**Arabidopsis med25 mutant leaves three days after Pseudomonas syringae DC3000 infiltration compared with mock**

Plants lacking the Mediator tail subunit MED25, which links jasmonate-responsive transcription factors to RNA polymerase II, were infiltrated in the leaves with the bacterial pathogen Pseudomonas syringae pv. tomato DC3000 or with 10 mM MgCl2. Leaves were collected 72 h later and analysed by reverse-phase LC-MS in positive ion mode.

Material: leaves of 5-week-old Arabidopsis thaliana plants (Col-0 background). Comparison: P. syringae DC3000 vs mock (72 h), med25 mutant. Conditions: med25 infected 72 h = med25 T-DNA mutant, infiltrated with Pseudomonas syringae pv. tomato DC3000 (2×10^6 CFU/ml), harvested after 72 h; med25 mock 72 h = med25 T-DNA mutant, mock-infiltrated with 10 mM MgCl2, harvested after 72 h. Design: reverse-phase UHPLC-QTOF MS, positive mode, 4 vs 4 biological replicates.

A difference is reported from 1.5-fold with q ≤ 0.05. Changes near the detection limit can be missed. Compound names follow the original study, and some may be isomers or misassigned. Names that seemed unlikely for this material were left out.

Of 44 compounds compared, 17 were higher and 1 lower in “med25 infected 72 h” than in “med25 mock 72 h”.

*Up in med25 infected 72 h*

| metabolite | fold | replicates agreeing | q |
| --- | --- | --- | --- |
| Pipecolic acid | 4x | 4/4 | 3e-06 |
| Tryptophan | 3.6x | 4/4 | 0.0007 |
| Jasmonoylisoleucine | 3.3x | 4/4 | 0.002 |
| Methionine | 3.2x | 4/4 | 5e-06 |
| Arginine | 2.9x | 4/4 | 8e-05 |
| Sinapic acid | 2.5x | 4/4 | 0.0009 |
| gamma-Glu-Leu | 2.2x | 4/4 | 0.009 |
| Phe-Glu | 2.1x | 4/4 | 0.001 |
| Phenylalanine | 2x | 4/4 | 0.002 |
| LPC 16:0 | 2x | 4/4 | 0.004 |
| Isoleucine | 1.9x | 4/4 | 0.002 |
| Hypoxanthine | 1.8x | 4/4 | 0.002 |
| LPC 18:1 | 1.8x | 4/4 | 0.002 |
| Leucine | 1.8x | 4/4 | 0.004 |
| Guanosine | 1.7x | 4/4 | 0.002 |
| Succinyladenosine | 1.7x | 4/4 | 0.008 |
| Glutamine | 1.6x | 4/4 | 0.002 |

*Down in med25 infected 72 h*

| name | fold | replicates agreeing | q |
| --- | --- | --- | --- |
| Xanthine | 1.5x | 4/4 | 0.004 |

Pipecolic acid, tryptophan and jasmonoyl-isoleucine head the list at 3.3- to 4-fold higher, with methionine, arginine and the phenylpropanoid sinapic acid also up. Increases in the dipeptides gamma-Glu-Leu and Phe-Glu accompany the free amino acids. Xanthine falls.